Title: Metabolite changes in soybean tempe after 15 minutes of sonicating the beans at 20 °C

Soybeans (Glycine max) were treated with ultrasound for 15 minutes at 20 °C before soaking and then processed into tempe by cooking, dehulling and fermentation with a Rhizopus starter. These samples were compared with tempe made from untreated beans. Polar metabolites were measured by gas chromatography-mass spectrometry of trimethylsilyl derivatives from freeze-dried tempe.

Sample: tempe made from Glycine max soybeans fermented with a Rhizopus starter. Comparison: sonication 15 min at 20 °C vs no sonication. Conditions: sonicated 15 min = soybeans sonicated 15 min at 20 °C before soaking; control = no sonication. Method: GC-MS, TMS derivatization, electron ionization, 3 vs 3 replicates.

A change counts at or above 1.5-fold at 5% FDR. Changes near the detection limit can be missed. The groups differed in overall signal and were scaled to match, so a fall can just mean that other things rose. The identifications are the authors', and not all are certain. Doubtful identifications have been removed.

Of 96 compounds compared, 2 were higher and 15 lower in “sonicated 15 min” than in “control”.

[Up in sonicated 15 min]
Molecule	Factor	Replicates agreeing
Lactic acid	2.5×	3/3
Urea	2.2×	3/3

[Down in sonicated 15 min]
Metabolite	Factor	Replicates agreeing
Sucrose	3.5×	3/3
Glucose	2.4×	3/3
Proline	2×	3/3
Galactose	2×	3/3
Oxaloacetic acid or Pyruvic acid	1.9×	3/3
Fructose	1.9×	3/3
Phenylalanine	1.6×	3/3
GABA	1.6×	3/3
Glucuronic acid	1.6×	3/3
Tryptophan	1.6×	3/3
Ribulose 5-phosphate or Xylulose 5-phosphate	1.6×	3/3
Methionine	1.5×	3/3
Isoleucine	1.5×	3/3
2-Oxoglutaric acid	1.5×	3/3
Valine	1.5×	3/3

Sucrose, glucose, fructose and galactose are lower and lactic acid is higher, consistent with more extensive sugar consumption during fermentation. Several free amino acids, including proline, phenylalanine, tryptophan, isoleucine and valine, are modestly lower, whereas 30 minutes of sonication raised many of them.